Plasma tryptophan metabolites in indeterminate chronic Chagas disease compared with healthy donors

Heparinized plasma from untreated patients with the indeterminate form of chronic Chagas disease (seropositive for Trypanosoma cruzi, with normal ECG and chest X-ray) was compared with plasma from healthy donors. A targeted LC-MS/MS panel measured tryptophan and its metabolites from the kynurenine, serotonin and indole routes. Several of these metabolites are ligands of the aryl hydrocarbon receptor, which dampens inflammation.

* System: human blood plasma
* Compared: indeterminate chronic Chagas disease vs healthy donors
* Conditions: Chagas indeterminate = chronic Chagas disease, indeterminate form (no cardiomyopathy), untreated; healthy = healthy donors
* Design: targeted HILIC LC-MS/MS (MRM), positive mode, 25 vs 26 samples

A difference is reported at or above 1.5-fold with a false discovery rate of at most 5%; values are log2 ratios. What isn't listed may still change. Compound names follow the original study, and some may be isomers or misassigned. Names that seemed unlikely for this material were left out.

Of 14 compounds tested, 3 were higher and 1 lower in “Chagas indeterminate” than in “healthy”.

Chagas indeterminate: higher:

| metabolite | log2 ratio | same direction in | q |
| --- | --- | --- | --- |
| Serotonin | +1.8 | 20/25 | 0.002 |
| 5-Hydroxytryptophan | +1.8 | 19/25 | 0.002 |
| Tryptamine | +1.0 | 22/25 | 0.02 |

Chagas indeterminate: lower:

| compound | log2 ratio | same direction in | q |
| --- | --- | --- | --- |
| Xanthurenic acid | -0.9 | 21/25 | 0.005 |

Serotonin and its precursor 5-hydroxytryptophan rise by similar amounts, and tryptamine also rises. Xanthurenic acid, a kynurenine-pathway product able to activate the aryl hydrocarbon receptor, is lower in patients. The plasma was prepared by low-speed centrifugation and may have retained platelets, the main store of circulating serotonin, so serotonin levels can reflect platelet content.